Title: Phospholipids in the brain of 4-week-old C57BL/6J mice (negative-mode lipidomics)

Whole brains from young C57BL/6J mice were freed of meninges, rinsed of blood and extracted with methyl tert-butyl ether/methanol. Lipids were separated by reversed-phase UPLC, detected in negative ion mode, identified by MS/MS spectral matching and quantified in absolute terms using class-based response factors. At 4 weeks the mouse brain is still maturing, and myelination is ongoing.

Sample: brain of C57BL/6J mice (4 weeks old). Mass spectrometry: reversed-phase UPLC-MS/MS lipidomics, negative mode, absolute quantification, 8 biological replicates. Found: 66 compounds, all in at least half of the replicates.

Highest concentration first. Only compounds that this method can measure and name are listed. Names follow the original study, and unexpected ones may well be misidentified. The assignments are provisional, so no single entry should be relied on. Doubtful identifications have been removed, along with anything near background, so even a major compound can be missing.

PC 16:0_18:1; PE 16:0_22:6; PC 18:0_18:1; PE 18:0_20:4; PI 18:0_20:4; PE P-18:0/22:6; PE P-16:0/22:6; PE 18:1_20:4; PC 16:0_20:4: detected in 7 of 8; PC 16:0_22:6; PE P-18:0/18:1; PC 18:0_22:6; PE P-16:0/18:1; PE P-18:0/20:4; PE P-18:0/22:4; PC 18:0_20:4; PC 18:1_18:1; PE P-16:0/20:4; PE 18:1_18:1; PE 18:0_22:4; PS 18:0_18:1; PC 18:1_20:4; PE 18:0_18:1; PE 18:1_22:6; PE 16:0_20:4; PE 16:0_18:1; PI 16:0_20:4; CL 18:1_18:1_18:2_20:4; CL 18:1_18:1_18:1_20:4; PC 18:1_22:6.
CL 18:1_18:1_18:1_22:6; PC 16:0_20:3; CL 18:1_18:1_20:4_22:6; CL 18:1_18:1_18:1_18:2; PG 16:0_18:1; CL 18:1_18:1_18:1_18:1; PS 18:0_22:4; CL 18:2_18:2_18:2_18:2; LPE 22:6; LPE 18:0; CL 18:1_18:1_18:2_22:6; PI 18:0_22:6; PC 16:0_22:4; PC 16:0_16:1; PI 18:0_18:1; LPE 18:1; PC 18:0_20:3; PC 18:0_22:4; PI 16:0_18:1; LPE P-18:0; PI 18:0_20:3; LPE 16:0; PS 18:0_20:4; LPE 20:4; LPE P-16:0; PS 16:0_18:1; PE P-16:0/16:0; LPE P-18:1; LPE 22:4; LPS 22:6.
LPS 18:0; LPI 18:0; PA 18:0_22:6; LPE 16:1; LPS 18:1; LPE 18:2.

Phosphatidylcholine and phosphatidylethanolamine species dominate, and ethanolamine plasmalogens carrying 22:6, 20:4 and 18:1 chains rank near the top, as expected for neural membranes and myelin. Docosahexaenoic acid (22:6) and arachidonic acid (20:4) are prominent in PE, PC and PI, with PI 18:0_20:4 the main inositol phospholipid. Cardiolipins, the inner mitochondrial membrane lipid, are detected at lower levels, along with smaller amounts of lysophospholipids.